Title: Metabolites annotated in shoots of hydroponically grown rye (Secale cereale) by negative-mode LC-MS

Rye seedlings (cultivar Dongmu 70) were grown hydroponically. Some were left untreated, and others were exposed to polyvinyl chloride nanoplastics, foliar L-selenomethionine, or both, to test whether selenium protects the plants from nanoplastic stress. Aboveground tissue was frozen, extracted in methanol and water, and profiled by untargeted reverse-phase liquid chromatography–mass spectrometry in negative ion mode. The names listed are those annotated across all samples together, so they describe rye shoot tissue in general rather than any single treatment.

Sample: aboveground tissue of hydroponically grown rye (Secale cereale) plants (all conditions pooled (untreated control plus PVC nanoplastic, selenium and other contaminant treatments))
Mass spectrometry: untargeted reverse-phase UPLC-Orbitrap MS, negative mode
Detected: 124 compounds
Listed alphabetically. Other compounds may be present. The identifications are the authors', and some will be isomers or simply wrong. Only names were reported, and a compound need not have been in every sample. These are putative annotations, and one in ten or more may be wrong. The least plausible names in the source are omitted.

1-Caffeoyl-beta-D-glucose
1-Kestose
13-HOTrE
2,7-Dihydroxy-2H-1,4-benzoxazin-3(4H)-one
2-Benzoxazolol
2-Hydroxy-2H-1,4-benzoxazin-3(4H)-one
2-Isopropylmalic acid
2-Oxoglutaric acid
3-Dehydroquinic acid
4-Hydroxycinnamoylagmatine
4-Hydroxyphenylpyruvic acid
5-Caffeoylquinic acid
5-O-Feruloylquinic acid
9,10-DiHOME
Ala-Ile
Ala-Val
Alanine
Apigenin
Apigenin glucoside arabinoside
Arginine
Aspartic acid
Azelaic acid
Benzoic acid
cis-Aconitic acid
Citramalic acid
Citric acid
Coniferin
Coumaroylquinic acid
Cryptochlorogenic acid
Deoxyguanosine
DGDG 16:0_18:3
DGDG 18:3_18:3
DGMG 18:3
DHBOA-Glc
DIMBOA
DIMBOA-Glc
FA 18:1;O3
FAD
Feruloyl glucoside
Feruloylquinic acid
Gln-Leu
Glu-Leu
Glu-Val
Glucose
Glutamic acid
Glutamine
Gly-Ile
Gly-Phe
Glyceric acid
Glycerol 3-phosphate
GMP
Guanosine
Histidine
Ile-Glu
Ile-Gly
Ile-Phe
Ile-Pro
Ile-Ser
Ile-Val
Isocitric acid
Isoorientin
Isoquercitrin
Isoschaftoside
Leu-Ala
Leu-Asn
Leu-Gln
Leu-Ile
Leu-Leu
Leu-Met
Leu-Thr
Leu-Tyr
Leu-Val
Leucine
LPC 18:3
LPE 16:0
LPE 18:2
LPE 18:3
LPG 18:2
Luteolin
Luteolin 7-glucuronide
Lys-Phe
Malic acid
Malonic acid
MGDG 18:2_18:3
MGDG 18:3_18:3
MGMG 18:3
N-Acetylglutamic acid
N1-trans-Feruloylagmatine
Nicotinic acid
p-Coumaroylputrescine
PA 16:0_18:2
Pantothenic acid
PE 18:3_18:3
PG 16:0_18:2
PG 16:1_18:3
Phe-Val
Phenylalanine
Pheophorbide A
Protocatechuic acid
Pseudouridine
Serine
SQDG 16:0_18:3
SQDG 18:3_18:3
Succinic acid
Thr-Ile
Thr-Phe
Thr-Tyr
Threonic acid
Threonine
Traumatic acid
Tricin 7-glucoside
Tricin 7-glucuronide
Tryptophan
Tyr-Ile
Tyr-Pro
UDP-galactose
UMP
Uridine
Val-Phe
Val-Tyr
Vanillic acid
Vanillin
Vitexin
Xanthosine

Several benzoxazinoids appear, including DIMBOA, its glucoside, DHBOA-Glc and the breakdown product 2-benzoxazolol. These are characteristic defence compounds of rye and other grasses. Flavones typical of cereal leaves, such as tricin glycosides, vitexin, isoorientin and isoschaftoside, occur alongside chloroplast membrane lipids (MGDG, DGDG and SQDG) that carry mostly 18:3 chains, as expected for green photosynthetic tissue.